# Plasma metabolites in spontaneously hypertensive versus Wistar-Kyoto rats, reversed-phase negative mode

Spontaneously hypertensive rats develop hypertension as a result of selective breeding from Wistar-Kyoto stock, and Wistar-Kyoto rats are the usual normotensive comparison. Plasma from 40-week-old animals of each strain was profiled by widely targeted reversed-phase LC-MS/MS in negative ionization mode.

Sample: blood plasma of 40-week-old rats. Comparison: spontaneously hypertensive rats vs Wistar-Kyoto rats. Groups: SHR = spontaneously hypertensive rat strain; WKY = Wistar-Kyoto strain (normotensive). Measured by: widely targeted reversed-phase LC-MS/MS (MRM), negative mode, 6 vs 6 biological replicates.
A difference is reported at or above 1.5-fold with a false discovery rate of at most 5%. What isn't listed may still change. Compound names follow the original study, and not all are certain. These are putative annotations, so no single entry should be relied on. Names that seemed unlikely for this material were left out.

Of 110 compounds tested, 6 were higher and 9 lower in “SHR” than in “WKY”.

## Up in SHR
Metabolite	Fold
Indole-3-carboxaldehyde	5.6×
LPA 18:0	3.9×
15-HETE	2.3×
FA 22:5	2.2×
2-Oxoadipic acid	2.1×
Arachidonic acid	1.7×

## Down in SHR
Name	Fold
Tauro-beta-muricholic acid	9.2×
Taurochenodeoxycholic acid	5.5×
4-Pyridoxic acid	4.7×
Tauroursodeoxycholic acid	4.1×
Taurocholic acid	2.7×
Glycocholic acid	2.3×
LPE 22:6	1.9×
Kynurenine	1.7×
2-Methyl-3-hydroxybutyric acid	1.6×

Conjugated bile acids are lower in SHR, most strongly tauro-beta-muricholic acid (9.2-fold) and taurochenodeoxycholic acid (5.5-fold), followed by tauroursodeoxycholic, taurocholic and glycocholic acid. Arachidonic acid and 15-HETE are higher. Indole-3-carboxaldehyde, a tryptophan product of gut bacteria, rises 5.6-fold, and because the strains are bred apart, differences in gut flora may contribute alongside hypertension.